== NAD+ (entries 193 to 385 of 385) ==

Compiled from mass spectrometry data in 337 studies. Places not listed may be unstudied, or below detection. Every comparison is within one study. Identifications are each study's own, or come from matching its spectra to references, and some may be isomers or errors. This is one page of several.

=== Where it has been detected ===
- MSIE cells (Mus musculus)	1 study
- MC3T3-E1 cells (Mus musculus)	1 study
- CD4+ T cells (Mus musculus)	1 study
- cecal contents (Mus musculus)	1 study
- lung (Mus musculus)	1 study
- liver tumor (Mus musculus)	1 study
- proximal tubular epithelial cells (Mus musculus)	1 study
- colonic contents (Mus musculus)	1 study
- J2 macrophages (Mus musculus)	1 study
- J2 macrophages (Mus musculus with Cowpox virus)	1 study
- intestinal contents (Mus musculus)	1 study
- intestinal contents (Mus musculus with Escherichia coli)	1 study
- NIH-3T3 cells (Mus musculus)	1 study
- heart ventricle (Mus musculus)	1 study
- lens (Mus musculus)	1 study
- lens fiber cells (Mus musculus)	1 study
- epididymal white adipose tissue (Mus musculus)	1 study
- visceral white adipose tissue (Mus musculus)	1 study
- embryonic stem cells (Mus musculus)	1 study
- prostate (Mus musculus)	1 study
- placenta (Mus musculus)	1 study
- entorhinal cortex (Mus musculus)	1 study
- primary visual cortex (Mus musculus)	1 study
- embryonic fibroblasts (Mus musculus)	1 study
- peritoneal macrophages (Mus musculus)	1 study
- renal cortex (Mus musculus)	1 study
- renal medulla (Mus musculus)	1 study
- macrophages (Mus musculus)	1 study
- striatum (Mus musculus)	1 study
- bone marrow stromal cells (Mus musculus)	1 study
- Hoxb8-ER immortalized myeloid progenitors (Mus musculus)	1 study
- cultured cells (Mycobacterium tuberculosis)	1 study
- leaf (Nicotiana benthamiana)	1 study
- abdominal aorta (Oryctolagus cuniculus)	1 study
- grain (Oryza sativa)	1 study
- longissimus dorsi muscle (Ovis aries)	1 study
- milk (Ovis aries)	1 study
- cultured cells (Pasteurella multocida)	1 study
- cultured cells (Pelagibacterales bacterium LSUCC0261)	1 study
- mycelium (Penicillium italicum)	1 study
- pod (Phaseolus vulgaris)	1 study
- cultured cells (Prochlorococcus marinus)	1 study
- cultured cells (Proteus mirabilis)	1 study
- cultured cells (Prymnesium polylepis)	1 study
- cultured cells (Pseudomonas aeruginosa)	1 study
- cultured cells (Pseudomonas protegens)	1 study
- cultured cells (Pseudomonas umsongensis)	1 study
- cecal contents (Rattus norvegicus)	1 study
- kidney (Rattus norvegicus)	1 study
- myocardium (Rattus norvegicus)	1 study
- trigeminal nucleus caudalis (Rattus norvegicus)	1 study
- left ventricle (Rattus norvegicus)	1 study
- INS-1 cells (Rattus norvegicus)	1 study
- CTX TNA2 cells (Rattus norvegicus)	1 study
- NRK-49F cells (Rattus norvegicus)	1 study
- cultured cells (Ruegeria pomeroyi)	1 study
- bark (Salix integra)	1 study
- bark (Salix miyabeana)	1 study
- flower (Salix songarica)	1 study
- leaf (Salix songarica)	1 study
- bark (Salix × jiangsuensis)	1 study
- intestine (Seriola dumerili)	1 study
- liver (Silurus meridionalis)	1 study
- leaf (Solanum habrochaites)	1 study
- glandular trichome (Solanum habrochaites)	1 study
- leaf (Solanum lycopersicum)	1 study
- glandular trichome (Solanum lycopersicum)	1 study
- seed (Sorghum bicolor)	1 study
- whole plant (Spirodela polyrhiza)	1 study
- cultured cells (Streptococcus pneumoniae)	1 study
- cultured cells (Streptomyces ambofaciens)	1 study
- cultured cells (Streptomyces coelicolor)	1 study
- cultured cells (Streptomyces virginiae)	1 study
- cultured cells (Sulfitobacter sp.)	1 study
- biceps femoris muscle (Sus scrofa)	1 study
- longissimus dorsi muscle (Sus scrofa)	1 study
- heart (Sus scrofa)	1 study
- IPEC-J2 cells (Sus scrofa)	1 study
- IPEC-J2 cells (Sus scrofa with Porcine epidemic diarrhea virus)	1 study
- IPEC-J2 cells (Sus scrofa with Rotavirus A)	1 study
- IPEC-J2 cells (Sus scrofa with Rotavirus A with Porcine epidemic diarrhea virus)	1 study
- cultured cells (Synechococcus sp.)	1 study
- pupa (Telenomus remus)	1 study
- cultured cells (Thalassiosira pseudonana)	1 study
- anther (Triticum aestivum with Fusarium graminearum)	1 study
- bloodstream form (Trypanosoma brucei)	1 study
- mycelium (Verticillium dahliae)	1 study
- cultured cells (Vibrio harveyi)	1 study
- leaf (Vitis vinifera)	1 study
- pasture forage (microbial community)	1 study
- compost (microbial community with Agaricus bisporus)	1 study
- supragingival dental plaque (microbial community with Homo sapiens)	1 study
- coastal seawater (microbial community)	1 study
- hindgut (microbial community with Bombus terrestris)	1 study
- seawater (microbial community)	1 study

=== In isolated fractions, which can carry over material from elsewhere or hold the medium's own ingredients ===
- cultured cells, culture medium (Akkermansia muciniphila)	1 study
- cultured cells, extracellular vesicles (Alicyclobacillus acidoterrestris)	1 study
- cell suspension culture, soluble fraction (Arabidopsis thaliana)	1 study
- cultured cells, culture medium (Aspergillus fumigatus)	1 study
- cultured cells, extracellular vesicles (Bacillus subtilis)	1 study
- cultured cells, culture medium (Bacillus subtilis)	1 study
- root apoplastic fluid, culture medium (Brassica rapa with Pseudomonas sp.)	1 study
- cultured cells, culture medium (Enterococcus faecalis)	1 study
- cultured cells, outer membrane vesicles (Escherichia coli)	1 study
- seawater, dissolved metabolites (Gorgonia ventalina)	1 study
- Ect1/E6E7 cells, culture medium (Homo sapiens with Gardnerella vaginalis)	1 study
- Ect1/E6E7 cells, culture medium (Homo sapiens with Lactobacillus crispatus)	1 study
- End1/E6E7 cells, culture medium (Homo sapiens with Gardnerella vaginalis)	1 study
- End1/E6E7 cells, culture medium (Homo sapiens with Lactobacillus crispatus)	1 study
- VK2/E6E7 cells, culture medium (Homo sapiens with Gardnerella vaginalis)	1 study
- VK2/E6E7 cells, culture medium (Homo sapiens with Lactobacillus crispatus)	1 study
- red blood cells, erythrocytes (Homo sapiens)	1 study
- SNU-368 cells, cytosol (Homo sapiens)	1 study
- cultured cells, outer membrane vesicles (Lactococcus lactis)	1 study
- cultured cells, culture medium (Morganella morganii)	1 study
- seawater, dissolved metabolites (Plexaura homomalla)	1 study
- seawater, dissolved metabolites (Porites astreoides)	1 study
- cultured cells, culture medium (Proteus mirabilis)	1 study
- cultured cells, culture medium (Providencia stuartii)	1 study
- seawater, dissolved metabolites (Pseudodiploria strigosa)	1 study
- seawater, dissolved metabolites (Ramicrusta textilis)	1 study
- cultured cells, culture medium (Saccharomyces cerevisiae with Weissella confusa)	1 study
- seawater, dissolved metabolites (Siderastrea siderea)	1 study
- cultured cells, culture medium (Staphylococcus aureus)	1 study
- cultured cells, culture medium (Weissella confusa)	1 study
- cultured cells, culture medium (microbial community)	1 study
- hydrothermal vent fluid, dissolved organic matter (microbial community)	1 study

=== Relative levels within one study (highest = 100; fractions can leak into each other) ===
- Homo sapiens: red blood cells 100, blood 20, blood plasma 3
- Homo sapiens: red blood cells 100, blood 56, blood plasma 1

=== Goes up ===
- cisplatin (10 µM, 24 h) vs control — cisplatin-resistant human A2780/DDP ovarian cancer cells — 1.6× (n=3)
- IFN-γ (overnight) vs unstimulated — bone marrow-derived macrophages from male C57BL/6 mice, differentiated with L929-conditioned medium — 2× (n=4)
- IFN-γ priming vs none, both LPS-stimulated — bone marrow-derived macrophages from male C57BL/6 mice, differentiated with L929-conditioned medium — 1.7× (n=4)
- LPS (6 h) vs unstimulated — bone marrow-derived macrophages from male C57BL/6 mice, differentiated with L929-conditioned medium — 1.6× (n=4)
- pvdA deletion vs wild type, both grown with 2.0 mg/L cadmium — cells of Pseudomonas umsongensis strain CR14 — 4.2× (n=6)
- acid stress at pH 2.5 vs control at pH 4.0 — exosomes (extracellular vesicles) isolated from cultures of Alicyclobacillus acidoterrestris DSM 3922 — 1.7× (n=4)
- Scytosiphon lomentaria polysaccharides vs untreated — Vibrio harveyi cells — 8.3× (n=6)
- high light vs normal light, vip1-1 mutant — Chlamydomonas reinhardtii cells — 2.1× (n=4)
- 1 mM L-asparagine vs unsupplemented, both ASN2 deletion — Candida glabrata cells cultured in DMEM for 3 h — 3× (n=6)
- Weissella confusa-conditioned medium vs fresh YPDM — culture supernatant of Saccharomyces cerevisiae F23 — 27× (n=3)
- spxB mutant vs wild type — Streptococcus pneumoniae D39 cells grown in chemically defined medium — 2.3× (n=6)
- spxB lctO double mutant vs wild type — Streptococcus pneumoniae D39 cells grown in chemically defined medium — 1.9× (n=6)
- stationary phase (3 d) vs exponential phase, on glucose — Escherichia coli K-12 cells grown in shake flasks — 3.2× (n=3)
- tylosin-selected macrolide-resistant strain vs sensitive parent strain — Streptococcus suis ATCC 700794 cells grown in Todd-Hewitt broth to exponential phase — 3.2× (n=6)
- UV-B for 2 h vs control light at 2 h — Mesotaenium endlicherianum SAG 12.97 cells grown on solid medium — 1.6× (n=3)
- definitive endoderm vs pluripotent stem cells, wild type — definitive endoderm cells differentiated from human pluripotent stem cells vs human pluripotent stem cells — 4.1× (n=8)
- cowpox virus infection (MOI 0.5, 24 h) vs uninfected — immortalized mouse J2 macrophages — 1.6× (n=6)
- cultivar Emerald Tassels vs Coral Fountain — leaves of 2-month-old greenhouse-grown Amaranthus caudatus plants — 2.1× (n=3)
- high-fat diet vs standard diet, wild type — liver of adult male C57BL/6J mice — 1.5× (n=5)
- sodium butyrate (5 g/L, 1 week) vs untreated, both Scgn knockout — medial prefrontal cortex of adult male C57BL/6J mice — 1.8× (n=6)
- KMT9α siRNA knockdown vs control siRNA (72 h) — human PC-3M prostate cancer cells — 1.9× (n=6)
- RBP6 induction (day 8) vs uninduced — procyclic-form Trypanosoma brucei 29.13 cells carrying tetracycline-inducible RBP6 overexpression, grown in glucose-free SDM-80 — 1.9× (n=3)
- acute wound edge day 7 vs day 1 — skin biopsies from the lower leg of older human adults — 1.7× (n=13)
- live G. vaginalis (24 h) vs untreated — culture supernatant of human VK2/E6E7 vaginal epithelial cells — 13× (n=3)

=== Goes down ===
- stroke ipsilateral vs sham, 4 weeks — brain tissue (cortex, hippocampus and thalamus) of male C57BL/6J mice — 2× (n=6)
- stroke ipsilateral vs sham, 8 weeks — brain tissue (cortex, hippocampus and thalamus) of male C57BL/6J mice — 1.6× (n=6)
- 14-day nutrient starvation vs 24 h growth, wild type — Chlamydomonas reinhardtii cells — 2.7× (n=5)
- 14-day nutrient starvation vs 24 h growth, vip1-1 mutant — Chlamydomonas reinhardtii cells — 7.6× (n=5)
- vip1-1 mutant vs wild type, both after 14-day nutrient starvation — Chlamydomonas reinhardtii cells — 3.7× (n=5)
- vip1-1 mutant vs wild type, normal light — Chlamydomonas reinhardtii cells — 3× (n=4)
- vip1-1 mutant vs wild type, both under high light — Chlamydomonas reinhardtii cells — 1.6× (n=4)
- ASN2 deletion vs wild type — Candida glabrata cells cultured in DMEM for 3 h — 1.7× (n=6)
- nitrogen stress vs nutrient replete — cultured cells of the raphidophyte Heterosigma akashiwo CCMP2393 — 2× (n=3)
- phosphorus stress vs nutrient replete — cultured cells of the raphidophyte Heterosigma akashiwo CCMP2393 — 2.7× (n=3)
- sarafloxacin-resistant vs susceptible strain evolved from the same parent — Salmonella enterica serovar Typhimurium CICC21484 cells grown in LB to exponential phase — 1.9× (n=6)
- control purified diet vs chow — feces of mice — 6.8× (n=5)
- DSS-induced colitis vs untreated control — feces of adult C57BL/6J mice — 7.7× (n=8)
- myocardial ischemia-reperfusion (infarct border zone) vs sham — left ventricular myocardium of male C57BL/6J mice — 1.9× (n=8)
- menadione (2 h) vs DMSO vehicle — human Hep-G2 hepatoblastoma cells — 2.7× (n=4)
- phenanthrene-9,10-dione (2 h) vs DMSO vehicle — human Hep-G2 hepatoblastoma cells — 5.2× (n=4)
- unilateral ureteral obstruction (14 days) vs sham, Insig1 flox/flox controls — left kidneys of male C57BL/6J mice — 3.7× (n=5)
- unilateral ureteral obstruction (14 days) vs sham, proximal tubule Insig1 knockout — left kidneys of male C57BL/6J mice — 7.6× (n=5)
- cultivar Hopi Red Dye vs Golden Giant — leaves of 2-month-old greenhouse-grown Amaranthus cruentus plants — 2.4× (n=3)
- esca scorched leaves vs healthy vines — leaves of field-grown Vitis vinifera 'Malvasia Fina' vines — 1.8× (n=6)
- esca scorched vs chlorotic leaves — leaves of field-grown Vitis vinifera 'Malvasia Fina' vines — 1.9× (n=6)
- heat stress (39 °C, 10 h/day, 7 days) vs normal temperature, both with saline gavage — liver of 8-week-old Kunming mice — 3× (n=3)
- 2 months old vs newborn — ovaries of female Jining Gray goats — 1.8× (n=5)
- PDAC tumor vs non-tumor pancreatic tissue — pancreatic tissue from patients with pancreatic ductal adenocarcinoma — 1.7× (n=33)
- M1 polarization with LPS ± IFN-γ (12 h) vs unpolarized — thioglycolate-elicited peritoneal macrophages of mice, adherence-purified in culture — 2× (n=6)
- M1 polarization with LPS ± IFN-γ (12 h) vs unpolarized, both after GABA — thioglycolate-elicited peritoneal macrophages of mice, adherence-purified in culture — 9.4× (n=6)
- LPS (1 µg/ml, 24 h) vs vehicle — mouse RAW 264.7 macrophage cells — 3.4× (n=7)
- Lactobacillus crispatus transwell co-culture (48 h) vs no bacteria — human SiHa cervical cancer cells — 1.7× (n=8)
- TFAM knockdown vs control — mitochondria isolated from human SNU-368 hepatocellular carcinoma cells — 7.2× (n=6)
- Tex44 knockout vs wild type — cauda epididymal spermatozoa of 8-week-old male mice — 2.5× (n=9)
- 2-deoxyglucose plus metformin (24 h) vs untreated — human glioblastoma UVW cells expressing the noradrenaline transporter — 1.8× (n=4)

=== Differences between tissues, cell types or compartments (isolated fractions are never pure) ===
- plasma vs whole blood — Homo sapiens — 39× lower (n=4)
- ipsilateral vs contralateral hemisphere, 4 weeks after stroke — brain tissue (cortex, hippocampus and thalamus) of male C57BL/6J mice — 1.7× lower (n=7)
- glandular trichomes vs leaves, S. habrochaites LA1777 — Solanum habrochaites — 1.9× higher (n=3)
- liver vs dorsal skin, both after ethanol alone — Mus musculus — 3.4× higher (n=3)
- red blood cells vs whole blood — Homo sapiens — 1.7× higher (n=4)
- red blood cells vs plasma, after 10 h fasting — Homo sapiens — 97× higher (n=4)
- red blood cells vs plasma — Homo sapiens — 26× higher (n=3)
- red blood cell fraction vs plasma — Homo sapiens — 86× higher (n=4)
- striatum vs cortex, saline controls — Rattus norvegicus — 1.8× lower (n=5)